Diterpene glycosides in leaves of UGT91T1-silenced versus wild-type Nicotiana attenuata

UGT91T1 is a UDP-rhamnosyltransferase that adds rhamnose to 17-hydroxygeranyllinalool diterpene glycosides (HGL-DTGs), the anti-herbivore defences of Nicotiana attenuata. Leaves of 42-day-old plants from two independent stably RNAi-silenced lines were compared with wild type. Lyciumosides I and II are non-rhamnosylated HGL-DTGs. Lyciumoside IV, attenoside and nicotianoside III carry rhamnose.

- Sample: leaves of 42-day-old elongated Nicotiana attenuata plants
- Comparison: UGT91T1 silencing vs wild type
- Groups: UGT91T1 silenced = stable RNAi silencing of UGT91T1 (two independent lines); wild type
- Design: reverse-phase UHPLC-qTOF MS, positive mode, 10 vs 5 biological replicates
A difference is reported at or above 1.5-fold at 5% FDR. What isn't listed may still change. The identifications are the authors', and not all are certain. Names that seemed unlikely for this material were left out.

Of 42 compounds compared, 24 were higher and 18 lower in “UGT91T1 silenced” than in “wild type”.

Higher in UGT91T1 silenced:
- Nicotianoside IXc — 83x, 10/10 agree
- Nicotianoside Xb — 45x, 10/10 agree
- Nicotianoside Xc — 44x, 10/10 agree
- Nicotianoside IXa — 42x, 10/10 agree
- Nicotianoside IXd — 32x, 10/10 agree
- Nicotianoside XIc — 29x, 10/10 agree
- Nicotianoside IXb — 26x, 10/10 agree
- Nicotianoside XIb — 25x, 10/10 agree
- Nicotianoside XIIIe — 23x, 10/10 agree
- Nicotianoside XIIId — 22x, 10/10 agree
- Nicotianoside XIIc — 21x, 10/10 agree
- Nicotianoside XIIIc — 21x, 10/10 agree
- Lyciumoside I — 20x, 10/10 agree
- Lyciumoside II — 20x, 10/10 agree
- Nicotianoside XId — 19x, 10/10 agree
- Nicotianoside Xd — 18x, 10/10 agree
- Nicotianoside XIIb — 18x, 10/10 agree
- Nicotianoside XIIa — 14x, 10/10 agree
- Nicotianoside Xa — 12x, 10/10 agree
- Nicotianoside XIIIb — 12x, 10/10 agree
- Nicotianoside XIIIf — 8.9x, 10/10 agree
- Nicotianoside XIa — 5.5x, 10/10 agree
- Nicotianoside XIIIa — 4.5x, 10/10 agree
- Nicotianoside Xe — 4x, 10/10 agree

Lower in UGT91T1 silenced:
- Nicotianoside V — 310x, 10/10 agree
- Nicotianoside IV — 120x, 6/6 agree
- Nicotianoside IId — 15x, 9/10 agree
- Nicotianoside IIc — 14x, 10/10 agree
- Nicotianoside VIIIb — 14x, 10/10 agree
- Nicotianoside Ic — 11x, 10/10 agree
- Nicotianoside VIIa — 11x, 10/10 agree
- Lyciumoside IV — 10x, 10/10 agree
- Nicotianoside VIIb — 9.4x, 10/10 agree
- Nicotianoside VIIIa — 9.2x, 10/10 agree
- Nicotianoside VIb — 8.5x, 10/10 agree
- Nicotianoside Ia — 8.3x, 10/10 agree
- Attenoside — 7.4x, 10/10 agree
- Nicotianoside VIa — 7.3x, 10/10 agree
- Nicotianoside Ib — 6.2x, 10/10 agree
- Nicotianoside VIIc — 5.6x, 10/10 agree
- Nicotianoside IIb — 3.9x, 10/10 agree

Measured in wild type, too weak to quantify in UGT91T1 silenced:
- Nicotianoside III — 5/5 replicates

The rhamnosylated compounds lyciumoside IV, attenoside and nicotianosides IV and V are strongly reduced, and nicotianoside III was not detected in the silenced leaves. The non-rhamnosylated lyciumosides I and II rise about twentyfold, along with many other nicotianosides. This pattern reflects a blocked rhamnosylation step; the silenced plants are transgenic lines compared with untransformed wild type.